== Metabolites in extracellular vesicles isolated from human stool (positive ion mode) ==

Vesicles released by the gut microbiota were purified from fresh stool of healthy adult donors by filtration and ultracentrifugation and extracted with cold methanol. Extracts were analysed by untargeted nano-liquid chromatography–tandem mass spectrometry in positive ion mode, with annotation against spectral libraries.

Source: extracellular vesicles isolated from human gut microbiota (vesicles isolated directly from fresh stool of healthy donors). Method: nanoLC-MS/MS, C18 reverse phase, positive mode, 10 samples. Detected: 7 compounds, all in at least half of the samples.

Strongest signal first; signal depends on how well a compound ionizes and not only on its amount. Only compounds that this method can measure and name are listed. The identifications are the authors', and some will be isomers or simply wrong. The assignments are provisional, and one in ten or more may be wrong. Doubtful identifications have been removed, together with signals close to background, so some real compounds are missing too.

Sphinganine; MG 16:0; MG 18:0: detected in 9 of 10; Isoleucine: detected in 8 of 10; MG 18:1: detected in 6 of 10; Tyrosine: detected in 5 of 10; Arginine: detected in 6 of 10.

Sphinganine, a sphingoid base, gives the strongest signal, followed by saturated monoacylglycerols (16:0 and 18:0). Gut Bacteroidetes are among the few bacteria that make sphingolipids, so their vesicles are a possible source. Amino acids such as isoleucine, tyrosine and arginine are detected at much lower intensity.